Title: Effect of clenbuterol on mouse quadriceps metabolites one hour after a glucose load

Male C57BL/6NTac mice drank water with or without the β2-adrenergic receptor agonist clenbuterol for five days, were fasted overnight, and were then given glucose by intraperitoneal injection. Quadriceps muscle was freeze-clamped 60 minutes later. Chronic β2-adrenergic stimulation is reported to increase glucose use by skeletal muscle.

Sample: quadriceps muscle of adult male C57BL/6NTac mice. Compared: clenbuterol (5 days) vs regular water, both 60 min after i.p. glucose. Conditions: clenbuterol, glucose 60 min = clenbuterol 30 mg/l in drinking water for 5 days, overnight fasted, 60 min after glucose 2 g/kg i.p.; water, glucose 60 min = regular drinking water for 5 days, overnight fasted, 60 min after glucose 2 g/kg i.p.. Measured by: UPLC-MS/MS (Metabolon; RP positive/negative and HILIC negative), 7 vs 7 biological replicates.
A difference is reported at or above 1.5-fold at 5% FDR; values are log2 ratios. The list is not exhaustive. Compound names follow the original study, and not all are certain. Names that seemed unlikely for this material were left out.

Of 594 compounds tested, 16 were higher and 3 lower in “clenbuterol, glucose 60 min” than in “water, glucose 60 min”.

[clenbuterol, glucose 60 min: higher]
metabolite,log2_ratio,consistent_replicates,q
Putrescine,+3.8,7/7,5e-05
1-Methylnicotinamide,+2.9,7/7,0.002
N-Acetylputrescine,+2.7,7/7,0.0004
N1-Acetylspermidine or N8-Acetylspermidine,+1.8,7/7,0.0004
Spermidine,+1.6,7/7,5e-05
Uracil,+1.0,7/7,0.0006
3-Methylcytidine,+0.9,7/7,0.009
Phe-Gly,+0.9,7/7,0.01
Hypotaurine,+0.9,7/7,0.003
Gly-Leu,+0.9,7/7,0.02
Orotidine,+0.8,7/7,0.003
Sphingosine,+0.8,7/7,0.009
UMP,+0.7,7/7,0.03
Homostachydrine (tentative),+0.7,7/7,0.009
Gly-Val,+0.7,7/7,0.03

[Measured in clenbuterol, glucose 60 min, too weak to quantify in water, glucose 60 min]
name,replicates_detected
Clenbuterol,7/7

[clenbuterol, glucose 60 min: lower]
molecule,log2_ratio,consistent_replicates,q
DG 16:1_18:2 (tentative),-1.3,4/4,0.03
Adenine,-0.7,7/7,0.02
5-Methyluridine,-0.7,4/4,0.03

Putrescine, N-acetylputrescine, acetylated spermidine and spermidine are raised, so the polyamine pathway dominates the clenbuterol response. 1-Methylnicotinamide, formed when nicotinamide is methylated for clearance, is also strongly increased. The drug itself was detected only in treated muscle.